## Metabolites in feces of control mice, positive-ion LC-MS

Fecal pellets were collected from control mice in a study of how the probiotic Lactobacillus reuteri DSM17938 and its culture supernatant affect a mouse model of Parkinson's disease. These control mice received no probiotic. Metabolites were extracted in cold methanol and profiled by reverse-phase liquid chromatography and mass spectrometry in positive-ion mode, which favours amines, amino acids and neutral lipids.

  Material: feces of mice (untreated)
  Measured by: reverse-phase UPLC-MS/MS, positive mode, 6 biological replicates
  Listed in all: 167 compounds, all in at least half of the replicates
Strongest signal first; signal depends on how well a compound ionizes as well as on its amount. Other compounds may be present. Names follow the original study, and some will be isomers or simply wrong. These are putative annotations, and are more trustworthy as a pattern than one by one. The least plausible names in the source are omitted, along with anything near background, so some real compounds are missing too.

1. Tyrosine
2. Proline
3. 3-Hydroxy-12-ketolithocholic acid
4. Sphingosine
5. Phytosphingosine
6. Oleoyl ethanolamide
7. Nicotinic acid
8. LPC 16:0
9. Citrulline
10. 6-Ketolithocholic acid
11. LPC 18:0
12. Sphinganine
13. Palmitoylethanolamide
14. N-Acetylgalactosamine
15. N-Acetylmuramic acid
16. LPE 18:0
17. Hypoxanthine
18. Methionine
19. LPC 18:2
20. Thymine
21. Pantothenic acid
22. LPC 18:1
23. Imidazolepropionic acid
24. Thiamine
25. 3beta-Hydroxy-12-oxo-5beta-cholanoic acid
26. beta-Muricholic acid
27. N1-Acetylspermidine
28. Lysine
29. Stearoyl ethanolamide
30. Threonine
31. CAR 18:0
32. Dimethylglycine
33. LPE 16:0
34. Ferulic acid
35. 5-Hydroxyindoleacetic acid
36. Deoxyadenosine
37. Glutamine
38. Pyroglutamic acid
39. CAR 16:0
40. Leu-Leu
41. Ile-Pro
42. Val-Leu
43. Spermidine
44. Deoxycarnitine
45. 4-Pyridoxic acid
46. Tryptamine
47. Adenine
48. Taurine
49. Lumichrome
50. Adenosine
51. 3,6,7-Trihydroxycholanoic acid
52. gamma-Glu-Leu
53. Val-Val
54. 2-Piperidone
55. 5-Aminovaleric acid betaine
56. Cytidine
57. Methionine sulfoxide
58. Indole-3-carboxaldehyde
59. Thr-Pro
60. MG 18:2
61. Leu-Tyr
62. Leu-Glu
63. Guanine
64. 3,7-Dioxo-5beta-cholanoic acid
65. Gly-Phe
66. N-Acetylcadaverine
67. Gly-Ile
68. N-Acetylputrescine
69. Leu-Phe
70. Uracil
71. 12,13-DiHOME
72. LPC 17:0
73. Asparagine
74. Carnitine
75. CAR 18:2
76. Val-Phe
77. Thr-Leu
78. Gly-Pro
79. Lithocholic acid
80. Ala-Leu
81. Phe-Ile
82. Thr-Val
83. N6,N6,N6-Trimethyllysine
84. Gly-Val
85. Lys-Ile
86. Taurochenodeoxycholic acid
87. Glu-Val
88. LPE 18:2
89. Arginine
90. LPE 18:1
91. N-Acetylglutamic acid
92. Val-Glu
93. 3-Hydroxy-7,12-dioxocholanoic acid
94. Ala-Pro
95. Ser-Leu
96. Pipecolic acid
97. Indole-3-propionic acid
98. SM 18:1;O2/16:0
99. Ala-Glu
100. Ile-Thr
101. N6-Acetyllysine
102. Ser-Val
103. Thr-Phe
104. Pyridoxine
105. Phenethylamine
106. CAR 14:0
107. Pheophorbide A
108. Indole-3-acetic acid
109. Val-Pro
110. Ile-Arg
111. Histamine
112. MG 18:1
113. Gly-Met
114. Ala-Phe
115. Gln-Leu
116. Equol
117. 13-OxoODE
118. Histidine
119. DG 16:0_18:3
120. Leu-Met
121. Val-Tyr
122. Bilirubin
123. Glu-Leu
124. Leu-Val
125. MG 16:0
126. Asn-Leu
127. LPE 16:1
128. Ser-Phe
129. Gly-Trp
130. gamma-Glu-Met
131. Docosahexaenoic acid
132. Leu-Trp
133. Biliverdin
134. Pro-Asn
135. Gln-Ile
136. Phe-Phe
137. LPC 16:1
138. 3-Ureidoisobutyric acid
139. LPC 14:0
140. 3-(3-Hydroxy-4-methoxyphenyl)propanoic acid
141. Val-Met
142. Pro-Val
143. Coproporphyrin III
144. Ile-Gln
145. Pro-Pro
146. Corticosterone
147. Hyp-Val
148. Met-Leu
149. Phe-Glu
150. Lys-Phe
151. Ala-Trp
152. Thr-Met
153. Asp-Leu
154. LPC 20:4
155. PC 18:0_20:4
156. Tyr-Leu
157. Ala-Tyr
158. Met-Asn
159. His-Phe
160. Serotonin
161. LPC 22:6
162. Arg-Phe
163. 5'-Methylthioadenosine
164. Stercobilin
165. Kynurenine
166. Hyp-Pro
167. CAR 3:0

Free amino acids such as tyrosine and proline rank highest, together with oxo bile acids that gut bacteria form from host bile acids, and the sphingoid bases sphingosine, phytosphingosine and sphinganine. Many short peptides appear as well, consistent with protein digestion products reaching the colon.